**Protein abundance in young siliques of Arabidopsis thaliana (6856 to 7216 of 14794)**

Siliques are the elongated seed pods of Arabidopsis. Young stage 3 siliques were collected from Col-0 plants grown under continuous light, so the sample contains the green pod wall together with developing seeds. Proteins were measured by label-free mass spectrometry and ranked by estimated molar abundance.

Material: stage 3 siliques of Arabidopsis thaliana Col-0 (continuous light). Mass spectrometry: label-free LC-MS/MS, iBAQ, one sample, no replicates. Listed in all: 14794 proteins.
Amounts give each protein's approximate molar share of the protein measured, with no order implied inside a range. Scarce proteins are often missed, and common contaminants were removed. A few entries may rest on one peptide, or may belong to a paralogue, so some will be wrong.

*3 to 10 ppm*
ABC transporter C family member 4 (ABCC4); ABC transporter E family member 1 (ABCE1); ABC transporter I family member 21 (ABCI21); 1-aminocyclopropane-1-carboxylate oxidase 4 (ACO4); ADP-ribosylation factor GTPase-activating protein AGD4 (AGD4); AT-hook motif nuclear-localized protein 6 (AHL6); E3 ubiquitin-protein ligase AIP2 (AIP2); Phospholipid-transporting ATPase 3 (ALA3); Protein ALTERED PHOSPHATE STARVATION RESPONSE 1 (APSR1); Acireductone dioxygenase 2 (ARD2); Actin-related protein 2/3 complex subunit 2A (ARPC2A); SKP1-like protein 21 (ASK21); Nitroreductase family protein (At1g02020); Polyketide cyclase/dehydrase and lipid transport superfamily protein (At1g02475); 1-aminocyclopropane-1-carboxylate oxidase homolog 7 (At1g04380); Putative BPI/LBP family protein At1g04970 (At1g04970); LisH and RanBPM domains containing protein (At1g06060); Delta-9 desaturase-like 5 protein (At1g06360); AT1G07030; Thioredoxin-like 4, chloroplastic (At1g07700); tRNA pseudouridine synthase (At1g09800); RNA cytidine acetyltransferase 1 (At1g10490); Cytochrome C oxidase assembly factor (At1g10865); Organic solute transporter ostalpha protein (DUF300) (At1g11200); Cyclin-dependent kinase-like protein (At1g12330).
Probable LRR receptor-like serine/threonine-protein kinase At1g12460 (At1g12460); F3F19.21 protein (At1g13190); F7A19.25 protein (At1g14170); Uncharacterized protein (At1g19500); UPF0725 protein At1g23950 (At1g23950); Uncharacterized protein At1g24010 (At1g24010); S-protein homolog (At1g26795); (thale cress) hypothetical protein (At1g27100); Uncharacterized protein At1g27385 (At1g27385); Ubiquitin system component Cue protein (At1g27752); (thale cress) hypothetical protein (At1g29700); N-acetyl-D-glucosamine kinase (At1g30540); Integral membrane HRF1 family protein (At1g30890); Aspartyl protease family protein (At1g31450); Probable protein phosphatase 2C 12 (At1g47380); Uncharacterized protein (At1g48460); AT1G50950; (thale cress) hypothetical protein (At1g52420); F8L10.9 protein (At1g53050); F-box protein At1g53790 (At1g53790); non-specific serine/threonine protein kinase (At1g56145); AT1G63110 protein (At1g63110); AT1G63420 protein (At1g63420); AT1G64430 protein (At1g64430); F1N19.7 (At1g64500).
Probable magnesium transporter NIPA4 (At1g71900); Thioredoxin-like fold domain-containing protein (At1g76020); AT1G76460 protein (At1g76460); Defensin-like protein 281 (At1g77093); Pathogenesis-related thaumatin superfamily protein (At1g77700); (thale cress) hypothetical protein (At1g80400); F23A5.30 protein (At1g80940); At2g03780 (At2g03780); Expressed protein (At2g16900); Uncharacterized protein At2g18850 (At2g18850); AT2G19270 protein (At2g19270); Gls protein (DUF810) (At2g20010); Cytochrome oxidase complex assembly protein (At2g20390); ER lumen protein retaining receptor family protein (At2g21190); Probable small nuclear ribonucleoprotein G (At2g23930); AFG1-like ATPase family protein (At2g25530); 3'-5' exonuclease domain-containing protein / K homology domain-containing protein / KH domain-containing protein (At2g25910); Tropinone reductase homolog At2g29300 (At2g29300); AT2G30160; CRL2 (At2g33600); Expressed protein (At2g36145); AT2G36360 protein (At2g36360); Expressed protein (At2g36410); NAD(P)-binding Rossmann-fold superfamily protein (At2g37540); 5'-nucleotidase (At2g38680).
Zinc finger CCCH domain-containing protein 29 (At2g40140); Probable methyltransferase PMT23 (At2g40280); (thale cress) hypothetical protein (At2g40800); Zinc finger CCCH domain-containing protein 30 (At2g41900); Phosphoribosylformylglycinamidine synthase (At2g43235); CMP-sialic acid transporter 2 (At2g43240); At2g46000 (At2g46000); (thale cress) hypothetical protein (At2g46100); Uncharacterized protein At3g01810 (At3g01810); tRNA (guanine(26)-N(2))-dimethyltransferase 2 (At3g02320); Putative 4-hydroxy-4-methyl-2-oxoglutarate aldolase 1 (At3g02770); Uncharacterized protein (At3g03560); Branched-chain-amino-acid aminotransferase-like protein 1 (At3g05190); Alba DNA/RNA-binding protein (At3g07030); Myb-like domain-containing protein (At3g07565); Lung seven transmembrane receptor family protein (At3g09570); GDSL esterase/lipase At3g09930 (At3g09930); Probable sugar phosphate/phosphate translocator At3g11320 (At3g11320); Alpha/beta-Hydrolases superfamily protein (At3g11620); Threonyl and alanyl tRNA synthetase second additional domain-containing protein (At3g16565); Amino-terminal region of chorein (At3g20720); Sec20 C-terminal domain-containing protein (At3g24315); Peroxisomal membrane 22 kDa (Mpv17/PMP22) family protein (At3g24570); Eukaryotic aspartyl protease family protein (At3g25700); Ribosomal protein S21 family protein (At3g26360).
Pollen Ole e 1 allergen and extensin family protein (At3g26960); At3g27180 (At3g27180); Pentatricopeptide repeat-containing protein At3g42630 (At3g42630); Polygalacturonase (At3g42950); Exostosin GT47 domain-containing protein (At3g45400); HNH endonuclease (At3g47490); (thale cress) hypothetical protein (At3g47610); Phosphatidate cytidylyltransferase, mitochondrial (At3g47630); (thale cress) hypothetical protein (At3g47940); AT3G48720; Uncharacterized protein At3g52155, chloroplastic (At3g52155); Transducin/WD40 repeat-like superfamily protein (At3g53390); 2,3-bisphosphoglycerate-independent phosphoglycerate mutase (At3g53470); At3g55600 (At3g55600); ARM repeat superfamily protein (At3g56210); RRM domain-containing protein (At3g56510); E3 ubiquitin-protein ligase RMA (At3g58030); Pentatricopeptide repeat-containing protein At3g61520, mitochondrial (At3g61520); Zinc knuckle (CCHC-type) family protein (At3g62330); AT4G00420; Uncharacterized protein AT4g01210 (At4g01210); DNA-directed RNA polymerase III subunit (At4g01590); Uncharacterized protein (At4g03150); Transmembrane protein (At4g04190); Uncharacterized protein AT4g09340 (At4g09340).
Thioredoxin family protein (At4g10000); Uncharacterized protein At4g11270 (At4g11270); AT4G12290; Auxilin-related protein 2 (At4g12770); At4g13500 (At4g13500); Ypt/Rab-GAP domain of gyp1p superfamily protein (At4g13730); At4g14145 (At4g14145); Uncharacterized protein At4g14342 (At4g14342); AT4G15010 protein (At4g15010); CASP-like protein 1E2 (At4g15620); Putative MO25-like protein At4g17270 (At4g17270); (thale cress) hypothetical protein (At4g17650); Nucleotide/nucleic acid binding protein (At4g19610); Berberine bridge enzyme-like 21 (At4g20840); Uncharacterized protein (At4g24175); Snurportin-1 (At4g24880); AT4G25150; Uncharacterized protein AT4g30500 (At4g30500); Core-2/I-branching beta-1,6-N-acetylglucosaminyltransferase family protein (At4g31350); Nucleoporin (At4g31570); Mitochondrial glycoprotein family protein (At4g31930); Apple domain-containing protein (At4g33380); CMP-sialic acid transporter 4 (At4g35335); Uncharacterized protein At4g36660 (At4g36660); (thale cress) hypothetical protein (At5g01350).
Uncharacterized protein At5g01610 (At5g01610); (thale cress) hypothetical protein (At5g05950); WD repeat-containing protein WRAP73 (At5g07590); Leucine-rich repeat (LRR) family protein (At5g07910); Pentatricopeptide repeat-containing protein At5g09450, mitochondrial (At5g09450); non-specific serine/threonine protein kinase (At5g09890); Polynucleotide 5'-hydroxyl-kinase NOL9 (At5g11010); Protein kinase domain-containing protein (At5g14210); At5g15880 (At5g15880); AT5g16210/T21H19_130 (At5g16210); Uncharacterized protein At5g18230 (At5g18230); (thale cress) hypothetical protein (At5g19590); HSP20-like chaperones superfamily protein (At5g20970); (thale cress) hypothetical protein (At5g23590); Pentatricopeptide repeat (PPR) superfamily protein (At5g24060); Ubiquitin-like superfamily protein (At5g25270); At5g26610 (At5g26610); Protein YIP (At5g27490); Defensin-like protein 113 (At5g27495); Tryptophan synthase (At5g28237); C2H2-type domain-containing protein (At5g40710); BTB/POZ domain-containing protein At5g41330 (At5g41330); At5g41870 (At5g41870); Rab-GAP TBC domain-containing protein (At5g41940); AT5G43020.
Alpha N-terminal protein methyltransferase 1 (At5g44450); Phosphatidylinositol-glycan biosynthesis class X-like protein (At5g46850); AT5G47860; (thale cress) hypothetical protein (At5g49220); Uncharacterized protein (At5g50410); 28S ribosomal S34 protein (At5g52370); AAA+ ATPase domain-containing protein (At5g53540); Glucan endo-1,3-beta-glucosidase 9 (At5g58480); Stress up-regulated Nod 19 protein (At5g61820); Phosphoglycerate mutase family protein (At5g62840); AT5G64910; Cysteine protease ATG4a (ATG4A); AUGMIN subunit 2 (AUG2); AUGMIN subunit 3 (AUG3); Serine/threonine protein phosphatase 2A regulatory subunit B''alpha (B''ALPHA); Serine/threonine protein phosphatase 2A 57 kDa regulatory subunit B' theta isoform (B'THETA); Beta-amylase 8 (BAM8); Beta-galactosidase 7 (BGAL7); Bifunctional dethiobiotin synthetase/7,8-diamino-pelargonic acid aminotransferase, mitochondrial (BIO3-BIO1); BTB/POZ and MATH domain-containing protein 4 (BPM4); BRCC36B; Condensin complex subunit 2 (CAPH); Protein C2-DOMAIN ABA-RELATED 7 (CAR7); Cationic amino acid transporter 8, vacuolar (CAT8); DUF21 domain-containing protein At1g55930, chloroplastic (CBSDUFCH2).
Cation-chloride cotransporter 1 (CCC1); Carbon catabolite repressor protein 4 homolog 4 (CCR4-4); NADPH-dependent aldehyde reductase 2, chloroplastic (ChlADR2); CBL-interacting serine/threonine-protein kinase 8 (CIPK8); Casein kinase 1-like protein 11 (CKL11); Casein kinase 1-like protein 3 (CKL3); Chorismate mutase 3, chloroplastic (CM3); Calmodulin-like protein 12 (CML12); Calcium-dependent protein kinase 9 (CPK9); RNA polymerase II C-terminal domain phosphatase-like 3 (CPL3); Chaperonin 60 subunit alpha 2, chloroplastic (CPN60A2); CDPK-related kinase 4 (CRK4); Cryptochrome DASH, chloroplastic/mitochondrial (CRYD); Probable xyloglucan glycosyltransferase 6 (CSLC6); Cleavage stimulating factor 64 (CSTF64); Cytoplasmic tRNA 2-thiolation protein 2 (CTU2); Cytochrome P450 71B34 (CYP71B34); CYP96A1; Cytochrome B5 isoform C (CYTB5-C); Derlin-2.1 (DER2.1); Steroid 5-alpha-reductase DET2 (DET2); Ribosomal RNA small subunit methyltransferase (DIM1A); DNA (cytosine-5)-methyltransferase 1 (DMT1); DNA polymerase II subunit B3-1 (DPB3-1); Protein DETOXIFICATION 16 (DTX16).
Protein DETOXIFICATION 19 (DTX19); Protein DETOXIFICATION 29 (DTX29); Protein DETOXIFICATION 41 (DTX41); Protein ENDOPLASMIC RETICULUM-ARRESTED PEN3 (EAP3); EG45-like domain containing protein 2 (EGC2); emb1379; Pentatricopeptide repeat-containing protein At3g06430, chloroplastic (EMB2750); Endonuclease 4 (ENDO4); Endonuclease 5 (ENDO5); LRR receptor-like serine/threonine-protein kinase ERECTA (ERECTA); PX domain-containing protein EREL1 (EREL1); Protein EARLY STARVATION 1, chloroplastic (ESV1); Protein EXECUTER 1, chloroplastic (EX1); Protein EXECUTER 2, chloroplastic (EX2); Exocyst complex component EXO84C (EXO84C); Folate-binding protein 1 (FBP1); Filament-like plant protein 1 (FPP1); UDP-glucuronate 4-epimerase 3 (GAE3); Probable galacturonosyltransferase 3 (GAUT3); Glycerophosphodiester phosphodiesterase GDPD2 (GDPD2); D-aminoacyl-tRNA deacylase (GEK1); Guanine nucleotide-binding protein subunit gamma 1 (GG1); GRF1-interacting factor 1 (GIF1); Protein GRAVITROPIC IN THE LIGHT 1 (GIL1); Guanylate kinase 2 (GK-2).
Guanylate kinase 3, chloroplastic (GK3); mRNA export factor GLE1 (GLE1); Glutamine synthetase cytosolic isozyme 1-4 (GLN1-4); Peroxisomal (S)-2-hydroxyacid oxidase GLO3 (GLO3); Serine/threonine-protein kinase GRIK1 (GRIK1); General transcription factor IIH subunit 2 (GTF2H2); Trihelix transcription factor GTL1 (GTL1); HGL1; Heptahelical transmembrane protein 3 (HHP3); High mobility group B protein 2 (HMGB2); Hsp70-Hsp90 organizing protein 3 (HOP3); Heat stress transcription factor A-1b (HSFA1B); 2-oxoglutarate and iron-dependent oxygenase domain-containing protein ICU11 (ICU11); Protein indeterminate-domain 6, chloroplastic (IDD6); Protein phosphatase 1 regulatory subunit INH3 (INH3); Inositol-pentakisphosphate 2-kinase (IPK1); Probable serine/threonine protein kinase IREH1 (IREH1); Kinesin-like protein KIN-5C (KIN5C); Defensin-like protein 159 (LCR25); Photosystem I chlorophyll a/b-binding protein 5, chloroplastic (LHCA5); Alpha-aminoadipic semialdehyde synthase (LKR/SDH); Protein SUPPRESSOR OF NPR1-1 CONSTITUTIVE 4 (LRK10L-2.6); N6-mAMP deaminase (MAPDA); Mediator of RNA polymerase II transcription subunit 21 (MED21); Methylesterase 2 (MES2).
Monogalactosyldiacylglycerol synthase 1, chloroplastic (MGD1); Mitogen-activated protein kinase kinase 3 (MKK3); Protein MEI2-like 5 (ML5); MA3 DOMAIN-CONTAINING TRANSLATION REGULATORY FACTOR 2 (MRF2); Thioredoxin-like fold domain-containing protein MRL7L, chloroplastic (MRL7L); Transcription termination factor MTERF8, chloroplastic (MTERF8); NAC domain-containing protein 62 (NAC062); Aspartic proteinase NANA, chloroplast (NANA); Serine/threonine-protein kinase Nek7 (NEK7); 26S rRNA (cytosine-C(5))-methyltransferase NOP2B (NOP2B); Phototropic-responsive NPH3 family protein NPY5 (NPY5); Nuclear pore complex protein NUP35 (NUP35); O-fucosyltransferase 31 (OFUT31); Protein OSB3, chloroplastic/mitochondrial (OSB3); OVARIAN TUMOR DOMAIN-containing deubiquitinating enzyme 3 (OTU3); OVARIAN TUMOR DOMAIN-containing deubiquitinating enzyme 4 (OTU4); Probable protein S-acyltransferase 7 (PAT07); Pentatricopeptide repeat-containing protein At4g21065 (PCMP-H28); WD repeat-containing protein PCN (PCN); PLASMODESMATA CALLOSE-BINDING PROTEIN 5 (PDCB5); Peroxisomal ATPase PEX1 (PEX1); Peroxisomal membrane protein 11A (PEX11A); Phragmoplastin interacting protein 1 (PHIP1); Phospholipase A2-beta (PLA2-BETA); Phosphoinositide phospholipase C 4 (PLC4).
Pyridoxal reductase, chloroplastic (PLR1); Probable pectinesterase/pectinesterase inhibitor 12 (PME12); Probable pectinesterase 67 (PME67); Peroxisomal membrane protein PMP22 (PMP22); Peroxisomal adenine nucleotide carrier 2 (PNC2); Potassium transporter 7 (POT7); PRA1 family protein B3 (PRA1B3); Proteinaceous RNase P 3 (PRORP3); E3 ubiquitin-protein ligase PRT1 (PRT1); E3 ubiquitin-protein ligase PRT6 (PRT6); Phytoene synthase 1, chloroplastic (PSY1); U-box domain-containing protein 13 (PUB13); Protein RETICULATA-RELATED 1, chloroplastic (RER1); Probable ribose-5-phosphate isomerase 2 (RPI2); Large ribosomal subunit protein uL11z (RPL12A); 26S proteasome non-ATPase regulatory subunit 1 homolog B (RPN2B); Protein RESTRICTED TEV MOVEMENT 2 (RTM2); Protein root UVB sensitive 1, chloroplastic (RUS1); Protein root UVB sensitive 6 (RUS6); Zinc finger AN1 and C2H2 domain-containing stress-associated protein 11 (SAP11); Subtilisin-like protease SBT4.1 (SBT4.1); Subtilisin-like protease SBT5.6 (SBT5.6); Protein disulfide-isomerase SCO2 (SCO2); Probable RNA helicase SDE3 (SDE3); E3 SUMO-protein ligase SIZ1 (SIZ1).
Sorting nexin 2B (SNX2B); S-protein homolog 7 (SPH7); Squalene epoxidase 5 (SQE5); BTB/POZ domain-containing protein SR1IP1 (SR1IP1); Protein STRUBBELIG-RECEPTOR FAMILY 3 (SRF3); Sugar transport protein 14 (STP14); Histone-lysine N-methyltransferase, H3 lysine-9 specific SUVH1 (SUVH1); Histone-lysine N-methyltransferase SUVR5 (SUVR5); Syntaxin-81 (SYP81); SYTF; Protein trichome birefringence (TBR); Transcription factor TCP14 (TCP14); Transcription factor TCP21 (TCP21); Protein tesmin/TSO1-like CXC 5 (TCX5); Transcription initiation factor IIA subunit 2 (TFIIA-S); Protein THALLO (THAL); Probable mitochondrial import inner membrane translocase subunit TIM21 (TIM21); Mitochondrial import receptor subunit TOM20-4 (TOM20-4); Tropinone reductase homolog At2g29330 (TRI); UDP-glycosyltransferase TURAN (TUN); Probable ubiquitin-conjugating enzyme E2 23 (UBC23); UDP-glycosyltransferase 71B8 (UGT71B8); Urease (URE); UDP-rhamnose/UDP-galactose transporter 2 (URGT2); UDP-galactose/UDP-glucose transporter 2 (UTR2).
UDP-galactose/UDP-glucose transporter 3 (UTR3); Protein VASCULAR ASSOCIATED DEATH 1, chloroplastic (VAD1); Putative vesicle-associated membrane protein 726 (VAMP726); Zinc finger protein VAR3, chloroplastic (VAR3); V-type proton ATPase subunit d1 (VHA-d1); Protein virilizer homolog (VIR); Vacuolar protein sorting-associated protein 25 (VPS25); Vacuolar protein sorting-associated protein 28 homolog 1 (VPS28-1); Vacuolar protein sorting-associated protein 36 (VPS36); WPP domain-associated protein (WAP); Probable metal-nicotianamine transporter YSL7 (YSL7).